**3-Methylhistidine**

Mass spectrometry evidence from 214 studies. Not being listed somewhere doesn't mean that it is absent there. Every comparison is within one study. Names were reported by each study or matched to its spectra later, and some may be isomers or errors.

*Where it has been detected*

• blood plasma (Homo sapiens): 28 studies
• blood serum (Homo sapiens): 21 studies
• blood serum (Mus musculus): 19 studies
• feces (Homo sapiens): 17 studies
• feces (Mus musculus): 12 studies
• urine (Homo sapiens): 11 studies
• liver (Mus musculus): 9 studies
• blood serum (Rattus norvegicus): 8 studies
• blood plasma (Mus musculus): 7 studies
• blood (Homo sapiens): 5 studies
• heart (Mus musculus): 5 studies
• blood plasma (Rattus norvegicus): 4 studies
• gastrocnemius muscle (Mus musculus): 3 studies
• brain (Mus musculus): 3 studies
• blood plasma (Bos taurus): 2 studies
• cecal contents (Gallus gallus): 2 studies
• blood serum (Gallus gallus): 2 studies
• breast milk (Homo sapiens): 2 studies
• cecal contents (Mus musculus): 2 studies
• cerebral cortex (Mus musculus): 2 studies
• quadriceps muscle (Mus musculus): 2 studies
• liver (Oncorhynchus mykiss): 2 studies
• longissimus dorsi muscle (Ovis aries): 2 studies
• liver (Rattus norvegicus): 2 studies
• blood serum (Sus scrofa): 2 studies
• leaf (Amaranthus caudatus): 1 study
• leaf (Amaranthus cruentus): 1 study
• leaf (Amaranthus hypochondriacus): 1 study
• skin (Anas platyrhynchos): 1 study
• coelomic fluid (Azumapecten farreri): 1 study
• jejunum (Bos grunniens): 1 study
• jejunum (Bos grunniens with Escherichia coli): 1 study
• jejunum (Bos grunniens with Escherichia coli with Pediococcus pentosaceus): 1 study
• liver (Bos taurus): 1 study
• jejunal contents (Bos taurus): 1 study
• blood serum (Canis lupus familiaris): 1 study
• blood plasma (Capra hircus): 1 study
• skeletal muscle (Capra hircus): 1 study
• blood serum (Capra hircus): 1 study
• antler tip mesenchyme (Cervus nippon): 1 study
• whole body (Drosophila melanogaster): 1 study
• head (Drosophila melanogaster): 1 study
• gut (Eisenia fetida): 1 study
• brain (Eleutheronema tetradactylum): 1 study
• feces (Felis catus): 1 study
• lung (Gallus gallus): 1 study
• lung (Gallus gallus with Avian orthoavulavirus 1): 1 study
• blood plasma (Gallus gallus): 1 study
• blood plasma (Gallus gallus with Mycoplasma synoviae): 1 study
• breast muscle (Gallus gallus): 1 study
• cecum (Gallus gallus): 1 study
• liver (Gallus gallus): 1 study
• subcutaneous adipose tissue (Gallus gallus domesticus): 1 study
• HEK293 cells (Homo sapiens): 1 study
• liver (Homo sapiens): 1 study
• vagina (Homo sapiens): 1 study
• HepG2 cells (Homo sapiens): 1 study
• colon (Homo sapiens): 1 study
• CD14+ monocytes (Homo sapiens): 1 study
• synovial fluid (Homo sapiens): 1 study
• bronchial epithelial lining fluid (Homo sapiens): 1 study
• Ramos cells (Homo sapiens): 1 study
• red blood cells (Homo sapiens): 1 study
• skin (Homo sapiens): 1 study
• patient-derived xenograft tumor (Homo sapiens with Mus musculus): 1 study
• breast tumor (Homo sapiens): 1 study
• cerebrospinal fluid (Homo sapiens): 1 study
• cerebrospinal fluid (Homo sapiens with Trypanosoma brucei): 1 study
• blood plasma (Homo sapiens with Trypanosoma brucei): 1 study
• semen (Homo sapiens): 1 study
• MCF-7 cells (Homo sapiens): 1 study
• MDA-MB-231 cells (Homo sapiens): 1 study
• glioblastoma xenograft (Homo sapiens with Mus musculus): 1 study
• pancreas (Homo sapiens): 1 study
• Panc 10.05 cells (Homo sapiens): 1 study
• ISE6 cells (Ixodes scapularis): 1 study
• ISE6 cells (Ixodes scapularis with Anaplasma phagocytophilum): 1 study
• ISE6 cells (Ixodes scapularis with Borrelia burgdorferi): 1 study
• ISE6 cells (Ixodes scapularis with Rickettsia buchneri): 1 study
• feces (Mus musculus with Romboutsia ilealis): 1 study
• femur (Mus musculus): 1 study
• feces (Mus musculus with Rhizopus microsporus): 1 study
• hepatocellular carcinoma (Mus musculus): 1 study
• 4T1 tumor (Mus musculus): 1 study
• lung (Mus musculus): 1 study
• kidney (Mus musculus): 1 study
• lens (Mus musculus): 1 study
• epididymal white adipose tissue (Mus musculus): 1 study
• skeletal muscle (Mus musculus): 1 study
• visceral white adipose tissue (Mus musculus): 1 study
• prostate (Mus musculus): 1 study
• placenta (Mus musculus): 1 study
• fetal serum (Mus musculus): 1 study
• embryonic fibroblasts (Mus musculus): 1 study
• striatum (Mus musculus): 1 study
• articular cartilage (Mus musculus): 1 study
• blood plasma (Oryctolagus cuniculus): 1 study
• longissimus dorsi muscle (Oryctolagus cuniculus): 1 study
• colonic contents (Ovis aries): 1 study
• blood serum (Ovis aries): 1 study
• cecal content (Rattus norvegicus): 1 study
• esophagus (Rattus norvegicus): 1 study
• feces (Rattus norvegicus): 1 study
• kidney (Rattus norvegicus): 1 study
• left ventricle (Rattus norvegicus): 1 study
• intestine (Seriola dumerili): 1 study
• cervix (Sus scrofa): 1 study
• heart (Sus scrofa): 1 study

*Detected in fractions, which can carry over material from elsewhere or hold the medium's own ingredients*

• MSIE cells, culture medium (Mus musculus): 1 study

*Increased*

• transplant recipients at acute GvHD onset vs healthy sibling donors, in EDTA blood plasma of adults: 2.7-fold (n=12)
• chronic kidney disease vs healthy, in human serum: 3.2-fold (n=9)
• end-stage renal disease vs healthy, in blood serum of adults: 19-fold (n=68)
• Charles River (hyperparasitemia-susceptible) vs Jackson (resistant) vendor mice, in cecal content of 7-week-old female C57BL/6 mice: 1.7-fold (n=6)
• high sugar diet (7 days) vs control diet, both refed with glucose, in heads of adult male Drosophila melanogaster (w1118CS): 7.8-fold (n=5)
• cardiomyocyte-specific Zeb1 knockout vs Zeb1 fl/fl littermates, in hearts of mice: 1.9-fold (n=6)
• postnatal day 9 vs postnatal day 6, in lenses of wild-type C57BL/6J mice: 1.5-fold (n=4)
• KMT9α siRNA knockdown vs control siRNA (72 h), in human PC-3M prostate cancer cells: 1.7-fold (n=6)
• embryonic day 21 vs embryonic day 15, in skin of female Yulin black duck embryos: 2-fold (n=6)

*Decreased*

• ultra-processed diet vs unprocessed diet (2 weeks each, crossover), in fasting blood plasma of adults in an inpatient feeding trial: 1.9-fold (n=20)
• postnatal day 56 vs postnatal day 21, vehicle-treated, in mid-brain segment including basal ganglia of C57BL/6 mice: 1.6-fold (n=6)
• Pkm2 knockout (4-hydroxytamoxifen-induced Cre-ER) vs wild type, in immortalized mouse embryonic fibroblasts (Pkm2 floxed, Cre-ER): 1.9-fold (n=4)
• high-fat diet vs control diet, in feces of mice: 2.5-fold (n=3)
• antibiotic treatment vs untreated, in feces of female C57BL/6J mice: 3.4-fold (n=8)
• ETEC challenge vs unchallenged control, in jejunum of yak calves: 1.8-fold (n=8)
• postnatal day 3 vs embryonic day 18, in lenses of wild-type C57BL/6J mice: 2.3-fold (n=4)
• Malus hupehensis leaf extract (1.68 g/kg, 10 days) vs saline, both with carbon tetrachloride-induced liver injury, in liver of male C57BL/6J mice: 1.6-fold (n=7)
• methylation-defective PKM2 (3RK) vs wild-type PKM2, both re-expressed in PKM2 knockout cells, in human MCF-7 breast cancer cells: 1.6-fold (n=4)
• chronic kidney disease vs healthy, in human urine: 2.2-fold (n=9)